**Polar metabolites of Thalassiosira pseudonana grown with cobalamin under low light (HILIC positive mode)**

Cultures of the marine centric diatom Thalassiosira pseudonana CCMP1335 were grown in cobalamin (vitamin B12)-replete medium under low light and harvested in exponential phase. Cells were collected on filters, and their polar metabolites were extracted and measured by hydrophilic interaction chromatography with positive-mode mass spectrometry against authentic standards. This species needs B12 because its only methionine synthase depends on the vitamin.

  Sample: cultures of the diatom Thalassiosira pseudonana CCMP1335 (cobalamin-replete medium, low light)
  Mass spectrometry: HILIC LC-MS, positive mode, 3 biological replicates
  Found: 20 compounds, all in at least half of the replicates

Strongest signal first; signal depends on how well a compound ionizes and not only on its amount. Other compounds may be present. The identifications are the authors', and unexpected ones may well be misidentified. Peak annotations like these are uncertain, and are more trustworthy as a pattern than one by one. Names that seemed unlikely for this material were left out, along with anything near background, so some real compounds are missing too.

  Betaine
  Homarine
  Proline
  Dimethylsulfoniopropionate
  Trigonelline
  Glutamine
  Glutamic acid
  Carnitine
  Arginine
  Threonine
  Asparagine
  Choline
  Histidine
  Lysine
  Aspartic acid
  Homoserine
  Citrulline
  S-Adenosylhomocysteine
  Creatine
  N,N'-Diacetylchitobiose

The most intense signals are compatible osmolytes typical of marine diatoms: glycine betaine, homarine, proline, dimethylsulfoniopropionate (DMSP) and trigonelline.